== Deoxyadenosine ==

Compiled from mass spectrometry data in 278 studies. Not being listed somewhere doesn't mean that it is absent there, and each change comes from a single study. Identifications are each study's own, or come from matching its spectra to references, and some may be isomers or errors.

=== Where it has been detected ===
• feces (Mus musculus)	40 studies
• feces (Homo sapiens)	24 studies
• cecal contents (Mus musculus)	10 studies
• rumen fluid (Bos taurus)	9 studies
• colon contents (Mus musculus)	8 studies
• cultured cells (Staphylococcus aureus)	6 studies
• cecal contents (Gallus gallus)	5 studies
• saliva (Homo sapiens)	4 studies
• liver (Mus musculus)	4 studies
• feces (Bos taurus)	3 studies
• colon (Mus musculus)	3 studies
• intestinal contents (Mus musculus)	3 studies
• cecal contents (Rattus norvegicus)	3 studies
• rumen fluid (Bos grunniens)	2 studies
• rectal contents (Bos taurus)	2 studies
• seed (Chenopodium quinoa)	2 studies
• cultured cells (Escherichia coli)	2 studies
• root (Glycine max)	2 studies
• urine (Homo sapiens)	2 studies
• AGS cells (Homo sapiens)	2 studies
• cultured cells (Komagataella phaffii)	2 studies
• intestinal contents (Larimichthys crocea)	2 studies
• brain (Mus musculus)	2 studies
• grain (Oryza sativa)	2 studies
• rumen fluid (Ovis aries)	2 studies
• feces (Rattus norvegicus)	2 studies
• colon contents (Sus scrofa)	2 studies
• cultured cells (Acidithiobacillus ferrooxidans)	1 study
• coral fragment (Acropora digitifera)	1 study
• salivary gland (Aedes aegypti)	1 study
• cultured cells (Aeromonas veronii)	1 study
• cultured cells (Alexandrium pacificum)	1 study
• leaf (Amaranthus caudatus)	1 study
• seed (Amaranthus caudatus)	1 study
• leaf (Amaranthus cruentus)	1 study
• seed (Amaranthus cruentus)	1 study
• leaf (Amaranthus hypochondriacus)	1 study
• seed (Amaranthus hypochondriacus)	1 study
• jejunal contents (Anas platyrhynchos)	1 study
• skin (Anas platyrhynchos)	1 study
• leaf (Arabidopsis thaliana)	1 study
• leaf (Arabidopsis thaliana with Pseudomonas syringae)	1 study
• cell suspension culture (Arabidopsis thaliana)	1 study
• mycelium (Aspergillus fumigatus)	1 study
• polyp (Aurelia coerulea)	1 study
• polyp (Aurelia coerulea with Bacillus paramycoides)	1 study
• cultured cells (Bacteria)	1 study
• taproot (Beta vulgaris)	1 study
• brain (Bombus terrestris)	1 study
• midgut (Bombyx mori)	1 study
• leaf (Camellia sinensis)	1 study
• rectal contents (Capra hircus)	1 study
• feces (Capra hircus)	1 study
• uterus (Capra hircus)	1 study
• shoot apical meristem (Carica papaya)	1 study
• feces (Cervus elaphus)	1 study
• cultured cells (Chaetoceros affinis)	1 study
• seed (Chenopodium album)	1 study
• seed (Chenopodium formosanum)	1 study
• cultured cells (Chlamydomonas reinhardtii)	1 study
• cultured cells (Coscinodiscus granii with Lagenisma coscinodisci)	1 study
• sperm (Crassostrea gigas)	1 study
• oocytes (Crassostrea gigas)	1 study
• intestinal contents (Cyprinus carpio)	1 study
• hindgut (Cyprinus carpio)	1 study
• hindgut (Cyprinus carpio with Aeromonas hydrophila)	1 study
• mycelium (Cytospora chrysosperma)	1 study
• tuber (Dioscorea polystachya)	1 study
• bulbil (Dioscorea polystachya)	1 study
• head (Drosophila melanogaster)	1 study
• liver (Eleutheronema tetradactylum)	1 study
• epidermis (Epinephelus fuscoguttatus x Epinephelus lanceolatus)	1 study
• feces (Felis catus)	1 study
• root (Fragaria x ananassa)	1 study
• fruit (Fragaria x ananassa)	1 study
• feces (Gallus gallus)	1 study
• liver (Gallus gallus)	1 study
• tuber (Gastrodia elata with Heyndrickxia coagulans)	1 study
• cultured cells (Hannaella zeae)	1 study
• HEK293 cells (Homo sapiens)	1 study
• HONE-1 cells (Homo sapiens)	1 study
• HL-60 cells (Homo sapiens)	1 study
• vagina (Homo sapiens)	1 study
• HCT116 cells (Homo sapiens)	1 study
• H1792 cells (Homo sapiens)	1 study
• HepG2 cells (Homo sapiens)	1 study
• diabetic foot ulcer (Homo sapiens with Staphylococcus aureus)	1 study
• seminal plasma (Homo sapiens)	1 study
• AGS cells (Homo sapiens with Helicobacter pylori)	1 study
• AGS cells (Homo sapiens with Helicobacter pylori with Latilactobacillus sakei)	1 study
• A2780/DDP cells (Homo sapiens)	1 study
• colorectal cancer organoids (Homo sapiens)	1 study
• skin (Homo sapiens)	1 study
• patient-derived xenograft tumor (Homo sapiens with Mus musculus)	1 study
• SCC13 cells (Homo sapiens)	1 study
• MCF-7 cells (Homo sapiens)	1 study
• MDA-MB-231 cells (Homo sapiens)	1 study
• glioblastoma xenograft (Homo sapiens with Mus musculus)	1 study
• H9 embryonic stem cells (Homo sapiens)	1 study
• ascending aorta (Homo sapiens)	1 study
• colorectum (Homo sapiens)	1 study
• Panc 10.05 cells (Homo sapiens)	1 study
• ISE6 cells (Ixodes scapularis)	1 study
• ISE6 cells (Ixodes scapularis with Anaplasma phagocytophilum)	1 study
• ISE6 cells (Ixodes scapularis with Borrelia burgdorferi)	1 study
• ISE6 cells (Ixodes scapularis with Rickettsia buchneri)	1 study
• bud (Lycium barbarum)	1 study
• seed (Medicago truncatula)	1 study
• intestinal contents (Micropterus salmoides)	1 study
• hippocampus (Mus musculus)	1 study
• duodenal contents (Mus musculus)	1 study
• jejunal contents (Mus musculus)	1 study
• ileal contents (Mus musculus)	1 study
• heart left ventricle (Mus musculus)	1 study
• feces (Mus musculus with Rhizopus microsporus)	1 study
• hepatocellular carcinoma (Mus musculus)	1 study
• jejunum (Mus musculus)	1 study
• tumor-associated macrophages (Mus musculus)	1 study
• feces (Mus musculus with Limosilactobacillus fermentum)	1 study
• 4T1 tumor (Mus musculus)	1 study
• feces (Mus musculus with Saccharomyces boulardii)	1 study
• intestine (Mus musculus)	1 study
• gut contents (Mus musculus)	1 study
• intestinal contents (Mus musculus with Escherichia coli)	1 study
• skeletal muscle (Mus musculus)	1 study
• cerebral cortex (Mus musculus)	1 study
• quadriceps muscle (Mus musculus)	1 study
• bone marrow-derived macrophages (Mus musculus)	1 study
• striatum (Mus musculus)	1 study
• heart (Mus musculus)	1 study
• cultured cells (Nostoc sp.)	1 study
• liver (Oncorhynchus mykiss)	1 study
• colonic contents (Ovis aries)	1 study
• feces (Ovis aries)	1 study
• rumen contents (Ovis aries)	1 study
• longissimus dorsi muscle (Ovis aries)	1 study
• feces (Panthera tigris altaica)	1 study
• cultured cells (Pasteurella multocida)	1 study
• mycelium (Penicillium italicum)	1 study
• root (Peucedanum praeruptorum)	1 study
• stem (Peucedanum praeruptorum)	1 study
• leaf (Peucedanum praeruptorum)	1 study
• flower (Peucedanum praeruptorum)	1 study
• fruit (Peucedanum praeruptorum)	1 study
• flower (Piper sarmentosum)	1 study
• fruit (Piper sarmentosum)	1 study
• root (Piper sarmentosum)	1 study
• stem (Piper sarmentosum)	1 study
• leaf (Populus deltoides)	1 study
• phloem (Populus deltoides)	1 study
• cultured cells (Prochlorococcus marinus)	1 study
• cultured cells (Proteus mirabilis)	1 study
• cultured cells (Prymnesium polylepis)	1 study
• colon (Rattus norvegicus)	1 study
• intestinal contents (Rattus norvegicus)	1 study
• cultured cells (Saccharomyces cerevisiae)	1 study
• cultured cells (Salmonella enterica)	1 study
• gill (Scapharca subcrenata)	1 study
• intestine (Seriola dumerili)	1 study
• intestinal contents (Siniperca chuatsi)	1 study
• cultured cells (Streptococcus pneumoniae)	1 study
• cultured cells (Streptomyces ambofaciens)	1 study
• feces (Sus scrofa)	1 study
• jejunal contents (Sus scrofa)	1 study
• cultured cells (Synechococcus sp.)	1 study
• feces (Trachemys scripta elegans)	1 study
• anther (Triticum aestivum with Fusarium graminearum)	1 study
• leaf (Triticum aestivum)	1 study
• grain (Triticum aestivum)	1 study
• bloodstream form (Trypanosoma brucei)	1 study
• mycelium (Verticillium dahliae)	1 study
• leaf (Vitis vinifera)	1 study
• rhizosphere soil (microbial community)	1 study
• soil (microbial community)	1 study
• compost (microbial community)	1 study
• aerobic granular sludge (microbial community)	1 study
• soil (microbial community with Glycine max)	1 study
• enrichment culture (microbial community)	1 study
• rhizosphere soil (microbial community with Solanum lycopersicum)	1 study
• rhizosphere soil (microbial community with Solanum lycopersicum with Ralstonia solanacearum)	1 study
• rhizosphere soil (microbial community with Zea mays)	1 study
• agricultural soil (microbial community)	1 study
• compost (microbial community with Agaricus bisporus)	1 study
• supragingival dental plaque (microbial community with Homo sapiens)	1 study
• hindgut (microbial community with Bombus terrestris)	1 study
• rhizosphere soil (microbial community with Arachis hypogaea)	1 study

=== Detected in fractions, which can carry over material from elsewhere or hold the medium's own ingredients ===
• cultured cells, extracellular vesicles (Alicyclobacillus acidoterrestris)	1 study
• root exudate, root exudates (Arabidopsis thaliana)	1 study
• cell suspension culture, soluble fraction (Arabidopsis thaliana)	1 study
• cultured cells, culture medium (Bacillus subtilis)	1 study
• duodenum, mucus (Camelus bactrianus)	1 study
• jejunum, mucus (Camelus bactrianus)	1 study
• ileum, mucus (Camelus bactrianus)	1 study
• flower, culture medium (Dendrobium officinale)	1 study
• cultured cells, culture medium (Enterococcus faecium)	1 study
• cultured cells, cell extract (Escherichia coli)	1 study
• cell lysate, cell extract (Escherichia coli)	1 study
• cultured cells, culture medium (Limosilactobacillus fermentum)	1 study
• cultured cells, culture medium (Rhizopus microsporus)	1 study
• cultured cells, extracellular vesicles (Shewanella oneidensis)	1 study

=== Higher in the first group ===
• postnatal day 56 vs postnatal day 21, vehicle-treated — mid-brain segment including basal ganglia of C57BL/6 mice — 1.8-fold (n=6)
• Charles River (hyperparasitemia-susceptible) vs Jackson (resistant) vendor mice — cecal content of 7-week-old female C57BL/6 mice — 8.1-fold (n=6)
• Envigo (hyperparasitemia-susceptible) vs Jackson (resistant) vendor mice — cecal content of 7-week-old female C57BL/6 mice — 8.8-fold (n=6)
• arsenic stress vs no arsenic — Acidithiobacillus ferrooxidans BY-3 cells grown in 9K medium — 4.5-fold (n=3)
• Sphingomonas paucimobilis-conditioned vs uninoculated LB medium — LB broth culture supernatant for Sphingomonas paucimobilis — quantified only in conditioned medium (n=3)
• phosphorus stress vs nutrient replete — cultured cells of the coccolithophore Gephyrocapsa oceanica RCC1303 — 14-fold (n=3)
• white vs full red stage, FaCMT3 mutant fruit — fruit of cultivated strawberry (Fragaria x ananassa 'Benihoppe') — 7.1-fold (n=6)
• black rice varieties vs brown rice varieties — mature unmilled grains of Asian rice (Oryza sativa) varieties — 3.5-fold (n=4)
• hd4 mutant vs wild type — dehusked grain of Hassawi red rice (Oryza sativa) — 1.6-fold (n=3)
• multiplex Hd2/Hd4/Hd5/GS3/GN1a/Sd1 mutant vs wild type — dehusked grain of Hassawi red rice (Oryza sativa) — 1.6-fold (n=3)
• myocardial ischemia-reperfusion (infarct border zone) vs sham — left ventricular myocardium of male C57BL/6J mice — 1.9-fold (n=8)
• cultivar Emerald Tassels vs Coral Fountain — leaves of 2-month-old greenhouse-grown Amaranthus caudatus plants — 1.7-fold (n=3)
• Ralstonia solanacearum inoculated vs uninoculated, both at 25 °C — rhizosphere soil of tomato (Solanum lycopersicum) plants — 2.4-fold (n=6)
• Ralstonia solanacearum inoculated vs uninoculated, both at 35 °C — rhizosphere soil of tomato (Solanum lycopersicum) plants — 11-fold (n=6)
• 35 °C vs 25 °C, both inoculated with Ralstonia solanacearum — rhizosphere soil of tomato (Solanum lycopersicum) plants — 3.1-fold (n=6)
• lactating cows vs growing heifers, normal period — rumen fluid of lactating Holstein cows vs rumen fluid of Holstein growing heifers — 7.9-fold (n=6)
• embryonic day 21 vs embryonic day 15 — skin of female Yulin black duck embryos — 31-fold (n=6)

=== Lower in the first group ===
• IFN-γ (overnight) vs unstimulated — bone marrow-derived macrophages from male C57BL/6 mice, differentiated with L929-conditioned medium — 10-fold (n=4)
• IFN-γ priming vs none, both LPS-stimulated — bone marrow-derived macrophages from male C57BL/6 mice, differentiated with L929-conditioned medium — 3-fold (n=4)
• maturation stage (about 175-180 days) vs expansion stage (115 days) — bulbils of field-grown Tiegun yam (Dioscorea polystachya) — 4-fold (n=6)
• antibiotic cocktail vs none, both with DHA — colonic contents of mice — 9.7-fold (n=6)
• antibiotic cocktail vs none, both with EPA — colonic contents of mice — 7.5-fold (n=6)
• ampicillin vs none, both with DHA — colonic contents of mice — 4.8-fold (n=6)
• ampicillin vs none, both with EPA — colonic contents of mice — 3.8-fold (n=6)
• vancomycin vs none, both with DHA — colonic contents of mice — 11-fold (n=6)
• tmRNA (ssrA) deletion vs wild type — Aeromonas veronii C4 cells — 1.9-fold (n=6)
• ssrA (tmRNA) deletion vs wild type — Aeromonas veronii C4 cells — 2-fold (n=6)
• 6400 µmol/L uric acid (48 h) vs plain MRS medium — conditioned MRS culture medium of Limosilactobacillus fermentum strain M5e grown anaerobically — 2.5-fold (n=3)
• nitrogen stress vs nutrient replete — cultured cells of the raphidophyte Heterosigma akashiwo CCMP2393 — 2.9-fold (n=3)
• manganese stress vs untreated — Streptococcus pneumoniae D39 cells grown in chemically defined medium — 2.7-fold (n=6)
• zinc stress vs untreated — Streptococcus pneumoniae D39 cells grown in chemically defined medium — 5-fold (n=6)
• fumarate vs glucose as carbon source — Escherichia coli K-12 cells grown in shake flasks — 1.6-fold (n=3)
• stationary phase (1 d) vs exponential phase, on glucose — Escherichia coli K-12 cells grown in shake flasks — 3.2-fold (n=3)
• 70 vs 30 days after pollination — embryos of developing Juglans mandshurica fruit — 5.9-fold (n=3)
• 90 vs 30 days after pollination — embryos of developing Juglans mandshurica fruit — 4.4-fold (n=3)
• cefoperazone in drinking water vs clean water — feces of mice — 8.9-fold (n=5)
• DSS-induced colitis vs healthy — feces of mice — 6.3-fold (n=9)
• high vs low responders to metformin — feces of people taking metformin — 6.6-fold (n=23)
• acute GVHD (bone marrow plus T cells) vs bone marrow only transplant — colonic feces of BALB/c recipient mice 14 days after allogeneic transplantation — 6.3-fold (n=6)
• pseudorabies virus infection (2 dpi) vs uninfected — feces of mice — 24-fold (n=4)
• antibiotic treatment vs none, both PRV-infected (2 dpi) — feces of mice — 4-fold (n=4)
• DSS-induced colitis vs untreated control — feces of adult C57BL/6J mice — 30-fold (n=8)
• high-fat diet vs control diet — feces of mice — 5.2-fold (n=3)
• wild vs captive red deer — feces of Gansu red deer (Cervus elaphus kansuensis) — 12-fold (n=6)
• antibiotic treatment vs untreated — feces of female C57BL/6J mice — 33-fold (n=8)
• Asian longhorned beetle adult feeding (48 h) vs no beetles — leaves of Populus deltoides 'Shalinyang' poplar trees — 3.7-fold (n=3)
• esca scorched vs chlorotic leaves — leaves of field-grown Vitis vinifera 'Malvasia Fina' vines — 1.5-fold (n=6)
• intensive feeding on total mixed ration vs pasture grazing (60 days) — rumen fluid of Zhongdian yaks — 1.8-fold (n=7)
• gonadotropin-treated idiopathic hypogonadotropic hypogonadism vs healthy — seminal plasma of men — 1.6-fold (n=13)
• fruiting vs vegetative stage (stem) — stems of Peucedanum praeruptorum plants — 2.7-fold (n=3)
• 120 vs 90 days after planting — tubers of 'Tiegun' yam (Dioscorea polystachya) — 2.5-fold (n=6)
• 150 vs 90 days after planting — tubers of 'Tiegun' yam (Dioscorea polystachya) — 6.5-fold (n=6)
• 180 vs 90 days after planting — tubers of 'Tiegun' yam (Dioscorea polystachya) — 7.9-fold (n=6)